**Galactosylglycerol**

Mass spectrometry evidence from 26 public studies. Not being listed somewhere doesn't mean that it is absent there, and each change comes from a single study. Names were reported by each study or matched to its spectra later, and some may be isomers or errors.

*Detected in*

  urine (Homo sapiens): 3 studies
  leaf (Arabidopsis thaliana): 2 studies
  grain (Oryza sativa): 2 studies
  cultured cells (Alexandrium sp.): 1 study
  leaf (Amaranthus caudatus): 1 study
  seed (Amaranthus caudatus): 1 study
  leaf (Amaranthus cruentus): 1 study
  seed (Amaranthus cruentus): 1 study
  leaf (Amaranthus hypochondriacus): 1 study
  seed (Amaranthus hypochondriacus): 1 study
  cultured cells (Amphidinium sp.): 1 study
  leaf (Arabidopsis thaliana with Pseudomonas syringae): 1 study
  grain (Avena sativa): 1 study
  taproot (Beta vulgaris): 1 study
  cultured cells (Chaetoceros sp.): 1 study
  cultured cells (Chlamydomonas reinhardtii): 1 study
  cultured cells (Chlorella sp.): 1 study
  needle (Cryptomeria fortunei): 1 study
  cultured cells (Ditylum sp.): 1 study
  cultured cells (Dunaliella sp.): 1 study
  colostrum (Homo sapiens): 1 study
  feces (Homo sapiens): 1 study
  breast milk (Homo sapiens): 1 study
  meconium (Homo sapiens): 1 study
  seed (Medicago truncatula): 1 study
  cecal contents (Mus musculus): 1 study
  brain (Mus musculus): 1 study
  feces (Mus musculus): 1 study
  leaf (Nicotiana tabacum with Enterobacter hormaechei): 1 study
  cultured cells (Phaeodactylum tricornutum): 1 study
  cultured cells (Prymnesium sp.): 1 study
  leaf (Solanum tuberosum): 1 study
  leaf (Solanum tuberosum with Phytophthora infestans): 1 study
  cultured cells (Synechococcus sp.): 1 study
  cultured cells (Thalassiosira sp.): 1 study
  leaf (Vitis vinifera): 1 study

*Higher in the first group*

  antibiotic treatment vs untreated [feces of female C57BL/6J mice]: 210-fold (n=8)
  black rice varieties vs red rice varieties [mature unmilled grains of Asian rice (Oryza sativa) varieties]: 1.6-fold (n=24)
  esca chlorotic leaves vs healthy vines [leaves of field-grown Vitis vinifera 'Malvasia Fina' vines]: 1.6-fold (n=6)
  winter vs summer [needles of mature Cryptomeria fortunei trees]: 1.7-fold (n=3)
  cultivar Hopi Red Dye vs Golden Giant [mature grains of Amaranthus cruentus]: 1.8-fold (n=3)

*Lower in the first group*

  postnatal day 56 vs postnatal day 21, vehicle-treated [mid-brain segment including basal ganglia of C57BL/6 mice]: 2.9-fold (n=6)
  250 vs 0 kg N/ha applied nitrogen, ADAS Rosemaund 2014 [groats of field-grown oat (Avena sativa) cultivars Balado, Gerald, Mascani and Tardis]: 2-fold (n=11)
  avirulent Psm avrRpm1 vs mock infiltration (48 h), local leaves [infiltrated local rosette leaves of 4-5-week-old Arabidopsis thaliana Col-0 plants]: 3.2-fold (n=6)
  P. infestans 96 hpi vs before inoculation, susceptible cultivar Favorita [leaves of potato (Solanum tuberosum) plantlets]: 7.2-fold (n=6)